Volatile compounds in Roquefort-type ewe's milk blue cheeses made with different Penicillium roqueforti strains

Blue cheeses were made to Roquefort production specifications from ewe's milk. Each cheese was inoculated with a single strain of the mould Penicillium roqueforti, drawn from four genetically distinct populations: two domesticated for cheese-making and two from other environments. Volatile compounds were trapped and identified by thermal desorption gas chromatography-mass spectrometry. During ripening the mould's lipases and proteases release fatty acids and amino acids that are converted into aroma compounds.

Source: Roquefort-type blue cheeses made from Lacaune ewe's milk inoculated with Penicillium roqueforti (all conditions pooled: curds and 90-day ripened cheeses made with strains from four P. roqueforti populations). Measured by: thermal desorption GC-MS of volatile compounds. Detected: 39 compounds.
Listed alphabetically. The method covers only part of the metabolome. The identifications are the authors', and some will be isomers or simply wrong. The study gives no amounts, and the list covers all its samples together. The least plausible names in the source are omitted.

- 2-Heptanol
- 2-Heptanone
- 2-Hexanol
- 2-Hexanone
- 2-Nonanol
- 2-Nonanone
- 2-Octanol
- 2-Octanone
- 2-Pentanone
- 2-Undecanone
- 3-Octanone
- 5-Hepten-2-one
- 5-Nonen-2-one
- 8-Nonen-2-one
- Acetic acid
- Acetoin
- Butanone
- Butyric acid
- Capric acid
- Caproic acid
- Caprylic acid
- Ethyl butyrate
- Ethyl hexanoate
- Ethyl octanoate
- Heptanoic acid
- Isoamyl butyrate
- Isopentanol
- Isopropyl alcohol
- Isovaleraldehyde
- Isovaleric acid
- Lauric acid
- Methyl butyrate
- Methyl decanoate
- Methyl dodecanoate
- Methyl hexanoate
- Nonanoic acid
- Phenethyl acetate
- Propionic acid
- Valeric acid

A homologous series of odd-chain methyl ketones (2-pentanone to 2-undecanone) stands out, along with secondary alcohols such as 2-heptanol and 2-nonanol. These come from beta-oxidation of free fatty acids by P. roqueforti followed by decarboxylation and reduction, and they make up the signature blue-cheese aroma. Free short- and medium-chain fatty acids from butyric to lauric acid, together with their ethyl and methyl esters, reflect lipolysis of milk fat. Isovaleraldehyde and isovaleric acid come from leucine breakdown.